# Ascorbic acid

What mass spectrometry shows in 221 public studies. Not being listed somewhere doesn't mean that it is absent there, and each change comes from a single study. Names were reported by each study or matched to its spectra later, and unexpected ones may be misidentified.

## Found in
blood serum (Mus musculus); 19 studies
liver (Mus musculus); 15 studies
blood serum (Homo sapiens); 12 studies
urine (Homo sapiens); 8 studies
brain (Mus musculus); 8 studies
blood plasma (Mus musculus); 7 studies
blood plasma (Homo sapiens); 6 studies
leaf (Arabidopsis thaliana); 4 studies
leaf (Nicotiana tabacum); 4 studies
blood plasma (Rattus norvegicus); 4 studies
breast milk (Homo sapiens); 3 studies
cerebral cortex (Mus musculus); 3 studies
hippocampus (Mus musculus); 3 studies
gastrocnemius muscle (Mus musculus); 3 studies
head (Drosophila melanogaster); 2 studies
testis (Mus musculus); 2 studies
placenta (Mus musculus); 2 studies
kidney (Mus musculus); 2 studies
heart (Mus musculus); 2 studies
liver (Oncorhynchus mykiss); 2 studies
liver (Rattus norvegicus); 2 studies
urine (Rattus norvegicus); 2 studies
fruit (Solanum lycopersicum); 2 studies
blood serum (Sus scrofa); 2 studies
leaf (Vitis vinifera); 2 studies
leaf (Agave americana); 1 study
leaf (Amaranthus caudatus); 1 study
leaf (Amaranthus cruentus); 1 study
leaf (Amaranthus hypochondriacus); 1 study
liver (Aquarana catesbeiana); 1 study
leaf (Arabidopsis lyrata); 1 study
whole plant (Arabidopsis thaliana); 1 study
leaf (Arabidopsis thaliana with Pseudomonas syringae); 1 study
shoot (Arabidopsis thaliana); 1 study
seedling (Arabidopsis thaliana); 1 study
cultured cells (Auxenochlorella pyrenoidosa); 1 study
liver (Bos grunniens); 1 study
milk (Bos grunniens); 1 study
blood plasma (Bos taurus); 1 study
milk (Bos taurus); 1 study
shoot (Brassica napus); 1 study
root (Brassica rapa); 1 study
milk (Bubalus bubalis); 1 study
leaf (Camellia sinensis); 1 study
milk (Camelus bactrianus); 1 study
inflorescence (Cannabis sativa); 1 study
milk (Capra hircus); 1 study
ovary (Capra hircus); 1 study
uterus (Capra hircus); 1 study
leaf (Chimonobambusa quadrangularis); 1 study
cultured cells (Chlamydomonas reinhardtii); 1 study
cultured cells (Chlorella sp.); 1 study
cultured cells (Chromochloris zofingiensis); 1 study
fruit pith (Citrus reticulata); 1 study
needle (Cryptomeria fortunei); 1 study
intestinal contents (Cyprinus carpio); 1 study
tuber (Dioscorea polystachya); 1 study
whole body (Drosophila melanogaster); 1 study
hemolymph (Drosophila melanogaster); 1 study
epidermis (Epinephelus fuscoguttatus x Epinephelus lanceolatus); 1 study
milk (Equus asinus); 1 study
milk (Equus caballus); 1 study
root (Fragaria x ananassa); 1 study
jejunal contents (Gallus gallus); 1 study
leaf (Ginkgo biloba); 1 study
hypocotyl (Glycine max with Rhizoctonia solani); 1 study
root (Glycine max); 1 study
leaf (Glycine soja); 1 study
root (Glycine soja); 1 study
liver (Homo sapiens); 1 study
myometrium (Homo sapiens); 1 study
carotid atherosclerotic plaque (Homo sapiens); 1 study
bronchoalveolar lavage fluid (Homo sapiens with Mycoplasma pneumoniae); 1 study
bronchoalveolar lavage fluid (Homo sapiens); 1 study
diabetic foot ulcer (Homo sapiens with Staphylococcus aureus); 1 study
colon (Homo sapiens); 1 study
cerebrospinal fluid (Homo sapiens); 1 study
CD14+ monocytes (Homo sapiens); 1 study
nasal mucosa (Homo sapiens); 1 study
vitreous humor (Homo sapiens); 1 study
SH-SY5Y cells (Homo sapiens); 1 study
bronchial epithelial lining fluid (Homo sapiens); 1 study
B cells (Homo sapiens); 1 study
B cells (Homo sapiens with Human gammaherpesvirus 4); 1 study
skin (Homo sapiens); 1 study
patient-derived xenograft tumor (Homo sapiens with Mus musculus); 1 study
breast tumor (Homo sapiens); 1 study
blood plasma (Homo sapiens with Trypanosoma brucei); 1 study
SCC13 cells (Homo sapiens); 1 study
semen (Homo sapiens); 1 study
glioblastoma xenograft (Homo sapiens with Mus musculus); 1 study
nasal mucus (Homo sapiens); 1 study
ascending aorta (Homo sapiens); 1 study
feces (Homo sapiens); 1 study
pancreas (Homo sapiens); 1 study
leaf (Hordeum vulgare); 1 study
leaf (Kandelia obovata); 1 study
shoot (Lavandula angustifolia); 1 study
whole plant (Lemna aequinoctialis); 1 study
shoot (Lotus burttii); 1 study
shoot (Lotus filicaulis); 1 study
shoot (Lotus japonicus); 1 study
shoot (Lotus tenuis); 1 study
anterior insular cortex (Macaca fascicularis); 1 study
parietal cortex (Macaca fascicularis); 1 study
primary visual cortex (Macaca fascicularis); 1 study
glioblastoma (Mus musculus); 1 study
bone marrow-derived dendritic cells (Mus musculus); 1 study
femur (Mus musculus); 1 study
heart left ventricle (Mus musculus); 1 study
colon (Mus musculus); 1 study
Kupffer cells (Mus musculus); 1 study
jejunum (Mus musculus); 1 study
medial prefrontal cortex (Mus musculus); 1 study
4T1 tumor (Mus musculus); 1 study
lung (Mus musculus); 1 study
lens (Mus musculus); 1 study
lens fiber cells (Mus musculus); 1 study
epididymal white adipose tissue (Mus musculus); 1 study
skeletal muscle (Mus musculus); 1 study
visceral white adipose tissue (Mus musculus); 1 study
forebrain (Mus musculus with Toxoplasma gondii); 1 study
urine (Mus musculus); 1 study
prostate (Mus musculus); 1 study
fetal serum (Mus musculus); 1 study
quadriceps muscle (Mus musculus); 1 study
entorhinal cortex (Mus musculus); 1 study
primary visual cortex (Mus musculus); 1 study
cecal content (Mus musculus); 1 study
striatum (Mus musculus); 1 study
articular cartilage (Mus musculus); 1 study
leaf (Nicotiana benthamiana); 1 study
leaf (Nicotiana tabacum with Bacillus velezensis); 1 study
leaf (Nicotiana tabacum with Enterobacter hormaechei); 1 study
blood serum (Oreochromis niloticus); 1 study
abdominal aorta (Oryctolagus cuniculus); 1 study
grain (Oryza sativa); 1 study
leaf sheath (Oryza sativa); 1 study
leaf (Osmanthus fragrans); 1 study
milk (Ovis aries); 1 study
root (Paeonia lactiflora); 1 study
rhizome (Paris polyphylla); 1 study
leaf (Pisum sativum); 1 study
phloem (Populus tremula); 1 study
cambium (Populus tremula); 1 study
expanding xylem (Populus tremula); 1 study
mature xylem (Populus tremula); 1 study
root (Prunus mume with Prunus persica); 1 study
root (Prunus mume); 1 study
colon contents (Rattus norvegicus); 1 study
esophagus (Rattus norvegicus); 1 study
trigeminal nucleus caudalis (Rattus norvegicus); 1 study
blood serum (Rattus norvegicus); 1 study
berry (Ribes nigrum); 1 study
bark (Salix integra); 1 study
bark (Salix miyabeana); 1 study
flower (Salix songarica); 1 study
leaf (Salix songarica); 1 study
bark (Salix × jiangsuensis); 1 study
leaf (Solanum habrochaites); 1 study
glandular trichome (Solanum habrochaites); 1 study
leaf (Solanum lycopersicum); 1 study
liver (Sus scrofa); 1 study
heart (Sus scrofa); 1 study
milk (Sus scrofa); 1 study
bark (Ulmus parvifolia); 1 study
seed (Ulmus parvifolia); 1 study
cane (Vitis vinifera); 1 study
leaf (Withania somnifera); 1 study
leaf (Zea mays); 1 study

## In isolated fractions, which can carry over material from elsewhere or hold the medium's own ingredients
cell suspension culture, soluble fraction (Arabidopsis thaliana); 1 study
leaf, apoplast (Hordeum vulgare); 1 study
leaf, apoplast (Hordeum vulgare with Xanthomonas translucens); 1 study

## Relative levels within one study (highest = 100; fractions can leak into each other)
Populus tremula: expanding xylem 100, cambium 80, phloem 51, mature xylem 32

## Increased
surgically resected human ascending aorta tissue | thoracic aortic aneurysm vs non-diseased aorta | 1.5× (n=21)
blood plasma of adult female C57BL/6 mice | adenine-induced chronic kidney disease (0.2% adenine diet, 6 weeks) vs normal diet | 4.9× (n=6)
blood plasma of 12-week-old C57BL/6J mice | TDP-43 ALS model vs wild type | 1.6× (n=8)
Auxenochlorella pyrenoidosa cells from 60-day co-cultures with lake-water bacteria | low florfenicol vs none, both with PLA microplastics | 1.7× (n=3)
kernels of Chinese chestnut (Castanea mollissima) nuts stored at 2 °C | 6 months vs 0 months of storage at 2 °C, cultivar Yanlong | 2.9× (n=3)
kernels of Chinese chestnut (Castanea mollissima) nuts stored at 2 °C | 6 months vs 0 months of storage at 2 °C, cultivar Yanshanzaofeng | 3.1× (n=3)
roots of Paeonia lactiflora (white peony) plants | fourth vs first sampling (60 days later), monocropping | 1.6× (n=3)
roots of Paeonia lactiflora (white peony) plants | fourth vs first sampling (60 days later), tea intercropping | 3.3× (n=3)
whole 11-day-old Arabidopsis thaliana seedlings grown on agar plates | ahp2,3,5 triple mutant vs wild type, without NaCl | 6.3× (n=3)
whole 11-day-old Arabidopsis thaliana seedlings grown on agar plates | arr1,10,12 triple mutant vs wild type, without NaCl | 6× (n=3)
whole 11-day-old Arabidopsis thaliana seedlings grown on agar plates | ahp2,3,5 triple mutant vs wild type, both 200 mM NaCl for 24 h | 6.2× (n=3)
shoots of Lotus burttii B303 plants | gradual NaCl up to 150 mM vs no added salt | 4.5× (n=6)
skin biopsies from the lower leg of older human adults | chronic venous ulcer edge vs unwounded skin | 5.9× (n=9)
gastric tissue of H. pylori-infected C57BL/6 mice | Cth knockout vs wild type, both H. pylori-infected | 4.3× (n=8)
urine of female C57BL/6 mice | TCDD 3 µg/kg vs sesame oil vehicle (every 4 days, day 26) | 320× (n=5)
urine of female C57BL/6 mice | TCDD 10 µg/kg vs sesame oil vehicle (every 4 days, day 26) | 200× (n=5)
urine of female C57BL/6 mice | TCDD 30 µg/kg vs sesame oil vehicle (every 4 days, day 26) | 200× (n=4)

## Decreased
left ventricular myocardium of male C57BL/6J mice | myocardial ischemia-reperfusion (infarct border zone) vs sham | 3.5× (n=8)
hippocampus of male C57BL/6J mice | Semen Cuscutae flavonoids 120 mg/kg daily vs saline, both under chronic unpredictable mild stress | 1.6× (n=6)
leaves of 2-month-old greenhouse-grown Amaranthus caudatus plants | cultivar Emerald Tassels vs Coral Fountain | 3.1× (n=3)
leaves of 2-month-old greenhouse-grown Amaranthus cruentus plants | cultivar Hopi Red Dye vs Golden Giant | 2.2× (n=3)
liver of adult male C57BL/6J mice | high-fat diet vs standard diet, NQO1 transgenic | 2× (n=5)
kernels of Chinese chestnut (Castanea mollissima) nuts stored at 2 °C | browning-resistant Yanshanzaofeng vs browning-susceptible Yanlong, at harvest | 2× (n=3)
kernels of Chinese chestnut (Castanea mollissima) nuts stored at 2 °C | browning-resistant Yanshanzaofeng vs browning-susceptible Yanlong, after 6 months at 2 °C | 1.9× (n=3)
placenta of mouse embryos in late gestation | embryonic day 19.5 vs 15.5 | 2.3× (n=6)
dorsolateral prostate lobes of 24-week-old FVB mice | Hi-MYC vs wild type, both on control diet | 1.9× (n=6)
urine (spot and 24-h) of adults in an inpatient feeding trial | ultra-processed diet vs unprocessed diet (2 weeks each, crossover) | 58× (n=20)
whole plants of Lemna paucicostata (Lemna aequinoctialis) grown in liquid half-strength MS medium | 1 µM coronatine from day 0 vs untreated, harvested on day 27 | 1.5× (n=4)
whole plants of Lemna paucicostata (Lemna aequinoctialis) grown in liquid half-strength MS medium | 1 µM coronatine from day 23 vs untreated, harvested on day 27 | 1.5× (n=4)
whole plants of Lemna paucicostata (Lemna aequinoctialis) grown in liquid half-strength MS medium | 1 µM coronatine from day 0 vs untreated, harvested on day 32 | 1.7× (n=4)
whole plants of Lemna paucicostata (Lemna aequinoctialis) grown in liquid half-strength MS medium | 1 µM coronatine from day 28 vs untreated, harvested on day 32 | 1.9× (n=4)

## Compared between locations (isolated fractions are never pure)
tangential cryosections of the stem wood-forming zone of mature Populus tremula trees | expanding xylem vs cambium | 1.6× higher (n=5)
tangential cryosections of the stem wood-forming zone of mature Populus tremula trees | mature xylem vs expanding xylem | 2.4× lower (n=5)